== Terpene changes between stages EL35 and EL36 in Xiangfei table grape berries (Vitis vinifera) ==

Xiangfei is a strongly Muscat-flavoured, green-to-golden table grape. Its berries were compared at EL36 (intermediate sugar) and EL35 (onset of colouring and softening). Monoterpenes, the main Muscat aroma compounds, were measured in berry juice by headspace solid-phase microextraction GC-MS. Free and glycoside-bound forms are pooled.

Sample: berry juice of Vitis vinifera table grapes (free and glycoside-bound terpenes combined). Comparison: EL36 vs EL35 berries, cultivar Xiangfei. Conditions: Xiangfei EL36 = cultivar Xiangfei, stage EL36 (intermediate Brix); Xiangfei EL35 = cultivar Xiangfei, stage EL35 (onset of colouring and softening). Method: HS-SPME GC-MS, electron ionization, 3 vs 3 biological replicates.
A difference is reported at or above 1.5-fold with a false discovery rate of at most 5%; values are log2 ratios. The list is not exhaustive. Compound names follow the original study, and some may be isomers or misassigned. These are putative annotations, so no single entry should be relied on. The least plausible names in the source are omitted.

Of 24 compounds compared, 20 were higher and none lower in “Xiangfei EL36” than in “Xiangfei EL35”.

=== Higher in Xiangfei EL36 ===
- (E,Z)-Allo-ocimene: +5.7, 3/3 agree
- Linalool: +5.5, 3/3 agree
- Allo-ocimene: +4.9, 3/3 agree
- Myrcene: +4.5, 3/3 agree
- cis-beta-Ocimene: +4.3, 3/3 agree
- Terpinen-4-ol: +4.2, 3/3 agree
- Linalool oxide (pyranoid): +3.9, 3/3 agree
- trans-Linalool oxide (furanoid): +3.8, 3/3 agree
- Phellandrene: +3.6, 3/3 agree
- Terpinolene: +3.6, 3/3 agree
- alpha-Terpineol: +3.5, 3/3 agree
- Limonene: +3.3, 3/3 agree
- cis-Linalool oxide (furanoid): +2.6, 3/3 agree
- Geranic acid: +1.6, 3/3 agree
- Nerol oxide: +1.5, 3/3 agree
- Geraniol: +1.3, 3/3 agree
- Nerol: +1.3, 3/3 agree
- cis-Citral: +1.2, 3/3 agree

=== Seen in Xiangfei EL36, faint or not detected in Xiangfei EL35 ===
- trans-beta-Ocimene: 3/3 replicates
- gamma-Terpinene: 3/3 replicates

Every changed terpene increased. Linalool rose about 44-fold, and allo-ocimenes, myrcene and cis-beta-ocimene also rose steeply. Geraniol and nerol rose only about 2.5-fold. trans-beta-Ocimene and gamma-terpinene were not detected at EL35.